**Dimethyl sulfone**

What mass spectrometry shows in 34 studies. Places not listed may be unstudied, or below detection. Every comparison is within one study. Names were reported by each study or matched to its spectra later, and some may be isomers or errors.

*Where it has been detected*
- blood serum (Homo sapiens)  8 studies
- blood plasma (Homo sapiens)  8 studies
- blood serum (Mus musculus)  4 studies
- urine (Homo sapiens)  2 studies
- feces (Homo sapiens)  2 studies
- breast milk (Homo sapiens)  2 studies
- blood plasma (Capra hircus)  1 study
- blood serum (Capra hircus)  1 study
- HEK293 cells (Homo sapiens)  1 study
- sputum (Homo sapiens)  1 study
- patient-derived xenograft tumor (Homo sapiens with Mus musculus)  1 study
- glioblastoma xenograft (Homo sapiens with Mus musculus)  1 study
- blood plasma (Mus musculus)  1 study
- fetal serum (Mus musculus)  1 study
- striatum (Mus musculus)  1 study
- brain (Mus musculus)  1 study
- liver (Mus musculus)  1 study
- blood serum (Sus scrofa)  1 study

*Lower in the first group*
- ultra-processed diet vs unprocessed diet (2 weeks each, crossover), in fasting blood plasma of adults in an inpatient feeding trial: 4.4-fold (n=20)
- calorie restriction (fasted overnight) vs ad libitum feeding (not fasted), in blood serum of 87-week-old female C57BL/6J mice: 1.7-fold (n=8)